**PI 34:2**

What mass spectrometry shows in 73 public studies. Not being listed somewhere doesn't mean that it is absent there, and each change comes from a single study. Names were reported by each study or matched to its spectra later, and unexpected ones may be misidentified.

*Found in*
• blood plasma (Homo sapiens)	8 studies
• blood serum (Homo sapiens)	5 studies
• liver (Mus musculus)	4 studies
• heart (Mus musculus)	3 studies
• A549 cells (Homo sapiens)	2 studies
• blood serum (Mus musculus)	2 studies
• blood serum (Rattus norvegicus)	2 studies
• whole body (Anopheles coluzzii with Plasmodium falciparum)	1 study
• leaf (Arabidopsis thaliana)	1 study
• leaf (Arabidopsis thaliana with Pseudomonas syringae)	1 study
• seedling (Arabidopsis thaliana)	1 study
• blood serum (Bos taurus)	1 study
• whole organism (Caenorhabditis elegans)	1 study
• blood serum (Canis lupus familiaris)	1 study
• liver (Canis lupus familiaris)	1 study
• lung (Canis lupus familiaris)	1 study
• lung (Canis lupus familiaris with Toxocara canis)	1 study
• semen (Capra hircus)	1 study
• CHO-K1 GS cells (Cricetulus griseus)	1 study
• CHO-K1 cells (Cricetulus griseus)	1 study
• CHO-S cells (Cricetulus griseus)	1 study
• CHO DG44 cells (Cricetulus griseus)	1 study
• CHO-DXB11 cells (Cricetulus griseus)	1 study
• fruit (Fragaria x ananassa)	1 study
• liver (Gallus gallus)	1 study
• MDA-MB-468 cells (Homo sapiens)	1 study
• Huh7 cells (Homo sapiens)	1 study
• skeletal muscle (Homo sapiens)	1 study
• iPSC-derived brain organoids (Homo sapiens)	1 study
• heart left ventricle (Homo sapiens)	1 study
• neuroblastoma PDX-derived organoid cells (Homo sapiens)	1 study
• seminal plasma (Homo sapiens)	1 study
• A549 cells (Homo sapiens with Alphainfluenzavirus influenzae)	1 study
• colorectal cancer organoids (Homo sapiens)	1 study
• semen (Homo sapiens)	1 study
• esophageal squamous cell carcinoma cells (Homo sapiens)	1 study
• brain organoids (Homo sapiens)	1 study
• OVCAR-8 cells (Homo sapiens)	1 study
• monocyte-derived macrophages (Homo sapiens with Mycobacterium tuberculosis)	1 study
• root (Medicago sativa)	1 study
• gastrocnemius muscle (Mus musculus)	1 study
• feces (Mus musculus)	1 study
• colon contents (Mus musculus)	1 study
• cecal contents (Mus musculus)	1 study
• blood plasma (Mus musculus)	1 study
• hepatocytes (Mus musculus)	1 study
• intestinal contents (Mus musculus)	1 study
• intestinal contents (Mus musculus with Escherichia coli)	1 study
• inner ear (Mus musculus)	1 study
• brown adipose tissue (Mus musculus)	1 study
• cerebral cortex (Mus musculus)	1 study
• alveolar macrophages (Mus musculus)	1 study
• longissimus dorsi muscle (Ovis aries)	1 study
• blood plasma (Rattus norvegicus)	1 study
• cultured cells (Saccharomyces cerevisiae)	1 study
• cultured cells (Schizosaccharomyces pombe)	1 study
• fruit pericarp (Solanum lycopersicum)	1 study
• leaf (Solanum lycopersicum)	1 study
• tuber (Solanum tuberosum)	1 study
• blood serum (Sus scrofa)	1 study
• flower (Vitex negundo)	1 study
• stem (Vitex negundo)	1 study

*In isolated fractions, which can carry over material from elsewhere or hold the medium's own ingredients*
• liver, microsomes (Gadus morhua)	1 study
• glioblastoma stem cells, culture medium (Homo sapiens)	1 study
• glioblastoma stem cells, culture medium (Homo sapiens with Rattus norvegicus)	1 study
• hepatocytes, lipid droplets (Mus musculus)	1 study
• brain organoids, culture medium (Rattus norvegicus)	1 study

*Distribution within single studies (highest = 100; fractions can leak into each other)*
• Vitex negundo: flower 100, stem 43, leaf 1

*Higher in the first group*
• FH-deficient RCC vs no-tumor controls, in human blood plasma: 1.8× (n=10)
• cwh43 G753R mutant vs wild type, in Schizosaccharomyces pombe cells: 1.6× (n=4)
• MBOAT7 sgRNA vs non-targeting sgRNA, both in non-targeting control background, in human OVCAR-8 ovarian carcinoma cells: 2.8× (n=3)

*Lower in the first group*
• Newcastle disease virus infection (MOI 3, 24 h) vs mock, in human A549 lung carcinoma cells: 2.2× (n=5)
• doxorubicin (5 mg/kg weekly, 5 weeks) vs saline, in feces of male C57BL/6 mice: 1.5× (n=8)
• female vs male, both XY sex chromosomes, in liver of mice: 1.8× (n=11)
• female vs male, both XX sex chromosomes, in liver of mice: 1.8× (n=10)
• gonadotropin-treated idiopathic hypogonadotropic hypogonadism vs healthy, in seminal plasma of men: 2.1× (n=13)

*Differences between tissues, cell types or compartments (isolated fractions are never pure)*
• flower vs stem, in Vitex negundo: 2.4× higher (n=3)
• flower vs leaf, in Vitex negundo: 68× higher (n=3)
• stem vs leaf, in Vitex negundo: 26× higher (n=3)